# Metabolites in whole blood of young adult humans (negative-mode HILIC LC-MS)

Venous blood from healthy young adults, around 29 years old, was drawn into heparin tubes and immediately quenched in cold methanol, so both plasma and blood cells contribute. Polar metabolites were separated by hydrophilic interaction chromatography and detected by Orbitrap mass spectrometry in negative ion mode.

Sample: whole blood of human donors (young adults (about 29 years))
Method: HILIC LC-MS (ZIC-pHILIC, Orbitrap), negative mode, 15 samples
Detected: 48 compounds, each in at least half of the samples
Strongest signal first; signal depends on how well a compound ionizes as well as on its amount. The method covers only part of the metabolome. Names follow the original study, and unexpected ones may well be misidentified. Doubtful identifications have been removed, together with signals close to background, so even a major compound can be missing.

| Rank | Metabolite |
| --- | --- |
| 1 | Diphosphoglyceric acid |
| 2 | Uric acid |
| 3 | 1,5-Anhydroglucitol |
| 4 | Glucose |
| 5 | Glutamine |
| 6 | Glutamic acid |
| 7 | Gluconic acid |
| 8 | Leucine |
| 9 | Isoleucine |
| 10 | Citric acid |
| 11 | Indoxyl sulfate |
| 12 | UDP-glucose |
| 13 | Taurine |
| 14 | Lysine |
| 15 | Aspartic acid |
| 16 | 3-Phosphoglyceric acid |
| 17 | Glucose 6-phosphate |
| 18 | Malic acid |
| 19 | Chenodeoxycholic acid |
| 20 | Methionine |
| 21 | Creatinine |
| 22 | Uridine |
| 23 | Glutaric acid |
| 24 | UDP-N-acetylglucosamine |
| 25 | myo-Inositol |
| 26 | Glycochenodeoxycholic acid |
| 27 | Fructose 6-phosphate |
| 28 | Valine |
| 29 | Ornithine |
| 30 | Asparagine |
| 31 | Citramalic acid |
| 32 | 2-Oxoglutaric acid |
| 33 | Glycerol 2-phosphate |
| 34 | 6-Phosphogluconic acid |
| 35 | UDP-glucuronic acid |
| 36 | GDP |
| 37 | Pentose phosphate |
| 38 | Proline |
| 39 | Xanthine |
| 40 | Serine |
| 41 | Threonine |
| 42 | Sedoheptulose 7-phosphate |
| 43 | Glyceric acid |
| 44 | UTP |
| 45 | N-Acetylaspartic acid |
| 46 | GMP |
| 47 | Succinic acid |
| 48 | Quinolinic acid |

2,3-Diphosphoglyceric acid heads the list, as expected when red blood cells are included, since it regulates hemoglobin's oxygen affinity. Glycolytic and pentose phosphate intermediates, nucleotide sugars and bile acids also appear. Signal intensity depends on how well each compound ionizes, so ranks between different compounds are only a rough guide to amount.